== Mouse liver metabolites on a 30% cellulose diet versus regular chow (positive-mode LC-MS) ==

Young male C57BL/6J mice were fed for two weeks either standard AIN-93G chow or a diet in which 30% of the macronutrients were replaced with cellulose. Cellulose is an indigestible fiber that lowers the diet's energy density, and the mice could eat freely. Livers were profiled by untargeted reverse-phase LC-MS.

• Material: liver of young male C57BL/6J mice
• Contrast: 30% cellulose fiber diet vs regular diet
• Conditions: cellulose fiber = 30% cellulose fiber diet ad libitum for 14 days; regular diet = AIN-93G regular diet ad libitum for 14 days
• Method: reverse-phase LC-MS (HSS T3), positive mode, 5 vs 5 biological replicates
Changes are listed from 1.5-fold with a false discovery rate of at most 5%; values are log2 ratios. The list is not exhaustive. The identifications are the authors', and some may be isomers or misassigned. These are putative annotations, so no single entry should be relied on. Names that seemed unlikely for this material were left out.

Of 171 compounds compared, 6 were higher and 4 lower in “cellulose fiber” than in “regular diet”.

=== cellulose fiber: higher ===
EPA: +1.6, 4/4 agree; SM 18:2;O2/24:1: +1.0, 5/5 agree; SM 18:2;O2/24:0: +0.8, 5/5 agree; LPC 14:0: +0.7, 5/5 agree; SM 18:1;O2/16:1: +0.6, 5/5 agree; SM 18:1;O2/18:0: +0.6, 5/5 agree.

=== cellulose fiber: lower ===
Hypotaurine: -1.4, 5/5 agree; N-Acetylglutamic acid: -0.7, 5/5 agree; 4-Guanidinobutanoic acid: -0.7, 5/5 agree; 4-Hydroxyproline: -0.6, 5/5 agree.

Eicosapentaenoic acid rises about threefold. Several sphingomyelins, including 18:2;O2/24:1 and 18:2;O2/24:0, are higher. Hypotaurine falls 2.6-fold.